Title: Carbamoylaspartic acid

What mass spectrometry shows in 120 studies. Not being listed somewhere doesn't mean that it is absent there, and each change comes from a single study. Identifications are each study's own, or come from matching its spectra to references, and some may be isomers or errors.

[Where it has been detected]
• feces (Mus musculus) | 6 studies
• feces (Homo sapiens) | 5 studies
• blood plasma (Homo sapiens) | 5 studies
• cecal contents (Mus musculus) | 5 studies
• urine (Homo sapiens) | 4 studies
• liver (Mus musculus) | 4 studies
• milk (Bos taurus) | 3 studies
• saliva (Homo sapiens) | 3 studies
• blood serum (Mus musculus) | 3 studies
• cultured cells (Escherichia coli) | 2 studies
• blood serum (Homo sapiens) | 2 studies
• THP-1 cells (Homo sapiens) | 2 studies
• bone marrow-derived dendritic cells (Mus musculus) | 2 studies
• bone marrow-derived macrophages (Mus musculus) | 2 studies
• cultured cells (Saccharomyces cerevisiae) | 2 studies
• whole body (Anopheles coluzzii with Plasmodium falciparum) | 1 study
• midgut (Bombyx mori) | 1 study
• whole organism (Bombyx mori) | 1 study
• milk (Bos grunniens) | 1 study
• feces (Bos taurus) | 1 study
• colostrum (Bos taurus) | 1 study
• milk (Bubalus bubalis) | 1 study
• rectal contents (Capra hircus) | 1 study
• milk (Capra hircus) | 1 study
• Vero cells (Chlorocebus aethiops) | 1 study
• cultured cells (Enterococcus faecalis) | 1 study
• cecal contents (Gallus gallus) | 1 study
• cecum (Gallus gallus) | 1 study
• HEK293 cells (Homo sapiens) | 1 study
• HCCLM3 cells (Homo sapiens) | 1 study
• HK-2 cells (Homo sapiens) | 1 study
• U2OS cells (Homo sapiens) | 1 study
• THLE-2 cells (Homo sapiens) | 1 study
• glioma cells (Homo sapiens) | 1 study
• SH-SY5Y cells (Homo sapiens) | 1 study
• AGS cells (Homo sapiens with Helicobacter pylori with Latilactobacillus sakei) | 1 study
• AGS cells (Homo sapiens) | 1 study
• sputum (Homo sapiens) | 1 study
• Ramos cells (Homo sapiens) | 1 study
• B cells (Homo sapiens with Human gammaherpesvirus 4) | 1 study
• ciPTEC cells (Homo sapiens) | 1 study
• Calu-3 cells (Homo sapiens) | 1 study
• HEK293T cells (Homo sapiens) | 1 study
• patient-derived xenograft tumor (Homo sapiens with Mus musculus) | 1 study
• meconium (Homo sapiens) | 1 study
• blood plasma (Homo sapiens with Trypanosoma brucei) | 1 study
• SCC13 cells (Homo sapiens) | 1 study
• semen (Homo sapiens) | 1 study
• ciPTEC-14.4 cells (Homo sapiens) | 1 study
• activated T cells (Homo sapiens) | 1 study
• Lu-139 xenograft tumor (Homo sapiens with Mus musculus) | 1 study
• xenograft tumor (Homo sapiens with Mus musculus) | 1 study
• ascending aorta (Homo sapiens) | 1 study
• OVCAR-8 cells (Homo sapiens) | 1 study
• 786-O cells (Homo sapiens) | 1 study
• HepG2 cells (Homo sapiens) | 1 study
• ileal contents (Mus musculus) | 1 study
• colon contents (Mus musculus) | 1 study
• sperm (Mus musculus) | 1 study
• colon (Mus musculus) | 1 study
• heart left ventricle (Mus musculus) | 1 study
• feces (Mus musculus with Rhizopus microsporus) | 1 study
• jejunum (Mus musculus) | 1 study
• intestine (Mus musculus) | 1 study
• liver tumor (Mus musculus) | 1 study
• lung (Mus musculus) | 1 study
• heart (Mus musculus) | 1 study
• blood plasma (Mus musculus) | 1 study
• lens fiber cells (Mus musculus) | 1 study
• prostate (Mus musculus) | 1 study
• fetal serum (Mus musculus) | 1 study
• macrophages (Mus musculus) | 1 study
• cultured cells (Mycobacterium tuberculosis) | 1 study
• longissimus dorsi muscle (Oryctolagus cuniculus) | 1 study
• colonic contents (Ovis aries) | 1 study
• milk (Ovis aries) | 1 study
• hepatopancreas (Penaeus vannamei) | 1 study
• fruiting body (Pleurotus geesteranus) | 1 study
• cultured cells (Prochlorococcus marinus) | 1 study
• cecal content (Rattus norvegicus) | 1 study
• feces (Rattus norvegicus) | 1 study
• kidney (Rattus norvegicus) | 1 study
• INS-1 cells (Rattus norvegicus) | 1 study
• NRK-49F cells (Rattus norvegicus) | 1 study
• cultured cells (Salmonella enterica) | 1 study
• cultured cells (Staphylococcus aureus) | 1 study
• cultured cells (Streptococcus pneumoniae) | 1 study
• cultured cells (Streptococcus pyogenes) | 1 study
• cultured cells (Sulfitobacter sp.) | 1 study
• cultured cells (Synechococcus sp.) | 1 study
• leaf (Vitis vinifera) | 1 study
• compost (microbial community with Agaricus bisporus) | 1 study

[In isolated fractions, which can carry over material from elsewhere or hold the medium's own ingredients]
• cultured cells, culture medium (Enterococcus faecium) | 2 studies
• duodenum, mucus (Camelus bactrianus) | 1 study
• jejunum, mucus (Camelus bactrianus) | 1 study
• ileum, mucus (Camelus bactrianus) | 1 study
• cultured cells, culture medium (Enterococcus faecalis) | 1 study
• cultured cells, culture medium (Escherichia coli) | 1 study
• cultured cells, culture medium (Lacticaseibacillus rhamnosus) | 1 study
• cultured cells, culture medium (Limosilactobacillus fermentum) | 1 study
• proximal colon, mucus (Mus musculus) | 1 study
• cultured cells, culture medium (Staphylococcus epidermidis) | 1 study
• cultured cells, culture medium (Staphylococcus saprophyticus) | 1 study
• synthetic bacterial community culture, culture medium (microbial community) | 1 study

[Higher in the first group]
• LPS (6 h) vs unstimulated [bone marrow-derived macrophages from male C57BL/6 mice, differentiated with L929-conditioned medium]: 18x (n=4)
• LPS (6 h) vs none, both IFN-γ-primed [bone marrow-derived macrophages from male C57BL/6 mice, differentiated with L929-conditioned medium]: 3.6x (n=4)
• IFN-γ priming vs none, both LPS-stimulated [bone marrow-derived macrophages from male C57BL/6 mice, differentiated with L929-conditioned medium]: 3.5x (n=4)
• DSS-induced colitis vs healthy control [cecal contents of C57 mice]: 3.1x (n=8)
• serum-free medium (24 h) vs serum-containing medium [human ciPTEC-14.4 conditionally immortalized proximal tubule epithelial cells]: 9.2x (n=6)
• 6400 µmol/L uric acid (48 h) vs plain MRS medium [conditioned MRS culture medium of Limosilactobacillus fermentum strain M5e grown anaerobically]: 3.1x (n=3)
• 30% alcohol (8 weeks) vs no alcohol [duodenal contents of male C57BL/6 mice]: 5.4x (n=6)
• podophyllotoxin (20 mg/kg/day) vs control [kidney of Sprague-Dawley rats]: 3x (n=7)
• postnatal day 3 vs embryonic day 18 [lenses of wild-type C57BL/6J mice]: 2.3x (n=4)
• yogurt (fermented) vs non-fermented milk [lyophilized dairy products made from cow's milk]: 1.6x (n=5)
• BCR knockout vs wild type, both with oligomycin (1 µM overnight) [human Ramos Burkitt lymphoma cells]: 39x (n=4)
• atovaquone (2.5 h) vs DMSO [magnet-purified trophozoite-stage Plasmodium falciparum 3D7-infected human red blood cells]: 12x (n=9)

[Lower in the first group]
• 10 mM lactic acid vs control medium (12 days) [human T cells expanded in culture from peripheral blood mononuclear cells after anti-CD3/CD28 activation]: 3x (n=4)
• creatine supplementation vs none, both LPS-stimulated in dialyzed-serum medium [LPS-stimulated bone marrow-derived dendritic cells of mice]: 28x (n=3)
• intestinal Muc2 knockout vs wild type, both with cerulein-induced acute pancreatitis [cecal contents of mice]: 2.7x (n=5)
• isoniazid-resistant katG mutant vs drug-susceptible parent [Mycobacterium tuberculosis mc2 6206 (avirulent H37Rv ΔpanCD ΔleuCD) cells grown in 7H9 medium]: 1.8x (n=6)
• β-eudesmol (0.5x MIC, 2 h) vs DMSO vehicle [Staphylococcus aureus ATCC 13565 cells grown in tryptic soy broth to mid-exponential phase]: 1.6x (n=3)
• pooled human serum vs RPMI 1640 medium [cells of Streptococcus pyogenes strain SP444 (M4)]: 670x (n=6)
• pooled human serum vs RPMI 1640 medium [cells of Streptococcus pyogenes strain PS006 (M28)]: 8.1x (n=6)
• acetate vs glucose as carbon source [Escherichia coli K-12 cells grown in shake flasks]: 1.6x (n=3)
• glucosamine vs glucose as carbon source [Escherichia coli K-12 cells grown in shake flasks]: 1.6x (n=3)
• glycerol vs glucose as carbon source [Escherichia coli K-12 cells grown in shake flasks]: 1.6x (n=3)
• pyruvate vs glucose as carbon source [Escherichia coli K-12 cells grown in shake flasks]: 2.2x (n=3); this study has 2 more such comparisons
• DSS-induced colitis vs control [feces of C57BL/6J mice]: 2.8x (n=5)
• Fu brick tea polysaccharides vs untreated, both with DSS-induced colitis [feces of C57BL/6J mice]: 54x (n=5)
• arginine-free medium (24 h) vs normal medium [rat INS-1 pancreatic beta-cells]: 12x (n=6)
• high-fat diet vs standard diet, NQO1 transgenic [liver of adult male C57BL/6J mice]: 5.2x (n=5)
• IACS-010759 vs untreated, IACS-resistant PDX [xenografts in Swiss nude mice of an IACS-010759-resistant patient-derived ER+ breast cancer bone metastasis model]: 7.6x (n=6)
• 4-day antibiotics vs untreated, proximal colon [mucus layer scraped from the proximal colon of mice]: 3.8x (n=8)
• oligomycin (1 µM overnight) vs untreated, wild type [human Ramos Burkitt lymphoma cells]: 360x (n=4)
• oligomycin (1 µM overnight) vs untreated, BCR knockout [human Ramos Burkitt lymphoma cells]: 5.4x (n=4)
• NITD246 (2.5 h) vs DMSO [magnet-purified trophozoite-stage Plasmodium falciparum 3D7-infected human red blood cells]: 5.7x (n=3)
• NITD246 vs its inactive analogue (2.5 h) [magnet-purified trophozoite-stage Plasmodium falciparum 3D7-infected human red blood cells]: 8.9x (n=6)